Title: Phospholipid species of mouse bone marrow-derived megakaryocytes after one day of thrombopoietin culture (negative-mode shotgun lipidomics)

Bone marrow cells from C57BL/6J mice were cultured with thrombopoietin, the cytokine that drives megakaryocyte differentiation, polyploidization and eventually proplatelet formation. After one day, megakaryocytes were enriched on a BSA density gradient. Lipids were extracted and measured by direct-infusion shotgun mass spectrometry in negative ion mode, which covers glycerophospholipids. Amounts were normalized to class-specific internal standards and sample protein.

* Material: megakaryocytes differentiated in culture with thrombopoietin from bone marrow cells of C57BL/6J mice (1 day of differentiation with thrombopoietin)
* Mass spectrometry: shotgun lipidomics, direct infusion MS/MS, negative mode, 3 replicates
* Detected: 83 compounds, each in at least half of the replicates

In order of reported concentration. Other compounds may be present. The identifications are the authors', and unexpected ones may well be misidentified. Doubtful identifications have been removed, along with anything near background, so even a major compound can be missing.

1. PC 16:0_20:4
2. PI 18:0_20:4
3. PC 16:0_18:1
4. PC 16:0_16:0
5. PC 16:0_18:2
6. PC 18:0_20:4
7. PC 18:0_18:2
8. PS 18:0_20:4
9. PC 16:0_16:1
10. PE 18:0_20:4
11. PC 18:1_20:4
12. PC 18:1_18:1
13. PC 18:1_18:2
14. PE 16:0_20:4
15. PS 16:0_20:4
16. PS 18:0_20:3
17. PI 18:1_20:4
18. PS 18:1_20:4
19. PE 18:0_18:2
20. PC 16:1_18:1
21. PE 18:1_20:4
22. PE 16:0_18:1
23. PS 18:0_22:4
24. PI 18:0_20:3
25. PC 16:0_22:5
26. PC 18:2_18:2
27. PC 18:0_22:6
28. PC 16:0_22:6
29. PI 16:0_20:4
30. PS 18:1_18:2
31. PI 18:0_22:4
32. PS 18:0_22:5
33. PE 18:0_22:4
34. PC 16:1_18:0
35. PC 16:1_18:2
36. PE 18:1_18:1
37. PS 16:0_18:2
38. PE O-18:0/20:4
39. PI 18:0_18:2
40. PE 18:0_22:6
41. PI 18:0_22:5
42. PE O-16:1_22:6
43. PE 18:1_22:4
44. PE 16:0_18:2
45. PE O-18:1_22:5
46. LPE 20:4
47. PE 18:1_18:2
48. PE 18:0_20:3
49. PI 18:0_18:1
50. LPI 18:0
51. PG 16:0_18:1
52. PE O-18:1_22:6
53. PI 18:1_18:2
54. LPE 18:0
55. LPC 18:0
56. PI 18:1_18:1
57. LPC 16:0
58. PA 18:0_18:2
59. PI 16:0_18:2
60. PA 16:0_18:1
61. PE 18:2_18:2
62. PE 18:2_20:4
63. LPE 18:2
64. PE 16:0_16:0
65. CL 72:8
66. PA 16:0_16:0
67. PG 18:0_18:1
68. LPE 18:1
69. PG 18:1_18:2
70. PG 18:1_18:1
71. PS 18:1_18:1
72. PA 16:0_20:4
73. PG 16:0_18:2
74. PA 16:0_18:2
75. PA 18:1_18:1
76. LPE 16:0
77. PE O-18:0/22:6
78. PA 18:1_18:2
79. PG 18:2_18:2
80. PG 16:0_16:0
81. LPE 22:6
82. CL 72:7
83. CL 70:6

Phosphatidylcholines lead the list, and arachidonate (20:4) appears in many of the most abundant species across PC, PI, PS and PE, including PI 18:0_20:4 and PS 18:0_20:4. Ether-linked PE and cardiolipins are detected at low levels. At this early point the gradient-enriched fraction probably still holds other bone marrow cells besides maturing megakaryocytes.